## PG 16:0_16:0

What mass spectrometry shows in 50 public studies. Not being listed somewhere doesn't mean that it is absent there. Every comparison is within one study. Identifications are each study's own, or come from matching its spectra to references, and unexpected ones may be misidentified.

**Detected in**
  heart (Mus musculus) | 2 studies
  colon contents (Mus musculus) | 2 studies
  gastrocnemius muscle (Mus musculus) | 2 studies
  quadriceps muscle (Mus musculus) | 2 studies
  brain (Mus musculus) | 2 studies
  leaf (Amaranthus caudatus) | 1 study
  leaf (Amaranthus cruentus) | 1 study
  leaf (Amaranthus hypochondriacus) | 1 study
  shoot (Arabidopsis thaliana) | 1 study
  cultured cells (Candida albicans) | 1 study
  lung (Canis lupus familiaris) | 1 study
  lung (Canis lupus familiaris with Toxocara canis) | 1 study
  cultured cells (Escherichia coli) | 1 study
  HL-60 cells (Homo sapiens) | 1 study
  HEK293T cells (Homo sapiens) | 1 study
  breast cancer xenograft (Homo sapiens with Mus musculus) | 1 study
  breast cancer xenograft (Homo sapiens with Mus musculus with Gallus gallus) | 1 study
  LIM1215 cells (Homo sapiens) | 1 study
  NCI-H460 cells (Homo sapiens) | 1 study
  HEC-1-B cells (Homo sapiens) | 1 study
  saliva (Homo sapiens) | 1 study
  PC-3M cells (Homo sapiens) | 1 study
  lung (Homo sapiens) | 1 study
  MCF-7 cells (Homo sapiens) | 1 study
  MDA-MB-231 cells (Homo sapiens) | 1 study
  glioblastoma xenograft (Homo sapiens with Mus musculus) | 1 study
  cerebral cortex (Homo sapiens) | 1 study
  skin wound (Mus musculus) | 1 study
  skin (Mus musculus) | 1 study
  cecal contents (Mus musculus) | 1 study
  colon (Mus musculus) | 1 study
  intestinal contents (Mus musculus) | 1 study
  colorectal tumor (Mus musculus) | 1 study
  blood plasma (Mus musculus) | 1 study
  lung (Mus musculus) | 1 study
  skeletal muscle (Mus musculus) | 1 study
  embryonic stem cells (Mus musculus) | 1 study
  cerebral cortex (Mus musculus) | 1 study
  kidney (Mus musculus) | 1 study
  embryonic fibroblasts (Mus musculus) | 1 study
  bone marrow-derived megakaryocytes (Mus musculus) | 1 study
  macrophages (Mus musculus) | 1 study
  striatum (Mus musculus) | 1 study
  colon contents (Mus musculus with Trichinella spiralis) | 1 study
  alveolar macrophages (Mus musculus) | 1 study
  cultured cells (Mycobacterium smegmatis) | 1 study
  cultured cells (Mycolicibacterium smegmatis) | 1 study
  grain (Oryza sativa) | 1 study
  cultured cells (Pseudomonas aeruginosa) | 1 study
  cultured cells (Streptococcus pneumoniae) | 1 study
  blubber (Tursiops truncatus) | 1 study
  leaf (Vitis vinifera) | 1 study
  berry (Vitis vinifera) | 1 study

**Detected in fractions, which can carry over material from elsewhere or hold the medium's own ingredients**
  brain, synaptic junctions (Mus musculus) | 1 study

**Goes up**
  megakaryocytes differentiated in culture with thrombopoietin from bone marrow cells of C57BL/6J mice; day 3 vs day 1 of megakaryocyte differentiation: 2.4× (n=3)
  kidneys of 8-month-old female C57BL/6J mice; high-fat diet vs normal control chow: 1.9× (n=3)
  shoots of 14-day-old Arabidopsis thaliana seedlings grown in vitro; tunicamycin (100 ng/ml) vs DMSO, ire1a ire1b double mutant: 1.8× (n=6)
  shoots of 14-day-old Arabidopsis thaliana seedlings grown in vitro; ire1a ire1b double mutant vs wild type, both on tunicamycin: 1.6× (n=6)

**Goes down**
  colon contents of male C57BL/6 mice; Trichinella spiralis infection (8 dpi) vs uninfected: 2.9× (n=6)
  kidneys of male C57BL/6J mice; ischemia-reperfusion injury (45 days) vs uninjured, young mice: 1.6× (n=3)
  kidneys of male C57BL/6J mice; ischemia-reperfusion injury (45 days) vs uninjured, aged mice: 2.6× (n=3)